## Metabolites identified in human endometrial cancer cells by positive-mode reverse-phase LC-MS

Cultured human endometrial cancer cells were profiled by untargeted reverse-phase LC-MS after cold methanol–water and chloroform extraction. The study compared cells with wild-type NSD1 against NSD1 knockout cells. NSD1 is a histone methyltransferase that places methyl groups on lysine 36 of histone H3. This page lists compounds detected in positive ion mode, reported for all samples together.

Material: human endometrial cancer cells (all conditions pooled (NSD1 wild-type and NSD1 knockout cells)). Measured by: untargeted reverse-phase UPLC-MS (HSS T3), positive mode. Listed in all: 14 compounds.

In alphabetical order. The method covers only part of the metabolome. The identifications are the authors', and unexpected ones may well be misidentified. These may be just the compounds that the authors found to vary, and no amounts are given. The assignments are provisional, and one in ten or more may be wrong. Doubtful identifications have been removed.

Betaine; CAR 14:0; CAR 14:1; CAR 16:0; CAR 16:1; CAR 18:1; CAR 3:0; Glutamic acid; LPC 16:0; LPC 18:1; LPE 18:1; LPE 20:4; LPE 22:4; Spermine.

Acylcarnitines account for a large part of the identified compounds, with chains from propionyl (3:0) up to 18:1. Acylcarnitines are the form in which fatty acids are carried into mitochondria for oxidation. Also identified are the polyamine spermine, the osmolyte betaine, glutamic acid and several lysophospholipids.